# Metabolites in tomato rhizosphere soil with and without Ralstonia solanacearum inoculation at 25 °C

Tomato plants grown at 25 °C were either inoculated with Ralstonia solanacearum, the soilborne bacterium that causes bacterial wilt, or left uninoculated. The pathogen enters through the roots and colonizes the xylem, so the plants wilt. Rhizosphere soil, the layer clinging within about 2 mm of the root surface, was brushed off the roots and profiled by untargeted LC-MS in positive ion mode.

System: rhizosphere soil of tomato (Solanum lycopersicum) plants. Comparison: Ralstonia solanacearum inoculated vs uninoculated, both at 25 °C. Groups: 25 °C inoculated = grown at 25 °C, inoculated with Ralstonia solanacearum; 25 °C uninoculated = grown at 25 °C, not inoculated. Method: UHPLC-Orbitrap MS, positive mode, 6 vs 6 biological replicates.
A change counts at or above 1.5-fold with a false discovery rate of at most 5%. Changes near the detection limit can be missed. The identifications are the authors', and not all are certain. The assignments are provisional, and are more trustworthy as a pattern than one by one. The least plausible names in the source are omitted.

Of 35 compounds tested, 18 were higher and none lower in “25 °C inoculated” than in “25 °C uninoculated”.

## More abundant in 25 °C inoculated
Tomatine: 5.6×, 6/6 agree; Pro-Ile: 4.4×, 6/6 agree; N-Feruloyltyramine: 3.5×, 6/6 agree; Ribose: 3.2×, 6/6 agree; Phe-Pro: 3.1×, 6/6 agree; Leu-Phe: 2.8×, 6/6 agree; Proline: 2.8×, 6/6 agree; Pantothenic acid: 2.7×, 6/6 agree; Cytosine: 2.5×, 6/6 agree; Riboflavin: 2.5×, 6/6 agree; Deoxyadenosine: 2.4×, 6/6 agree; Choline: 2.1×, 6/6 agree; Tomatidine: 2.1×, 6/6 agree; Guanosine: 2×, 6/6 agree; Guanine: 2×, 6/6 agree; Nicotinic acid: 1.6×, 6/6 agree; Betaine: 1.6×, 6/6 agree; Trehalose: 1.5×, 6/6 agree.

The listed changes are all rises, spanning several dipeptides, nucleobases and nucleosides, proline and B vitamins. The tomato steroidal glycoalkaloid tomatine and its aglycone tomatidine also rise with infection. Rhizosphere soil mixes root exudates, root debris and microbial products, so these data cannot show whether a compound came from the plant, the pathogen or the resident microbes.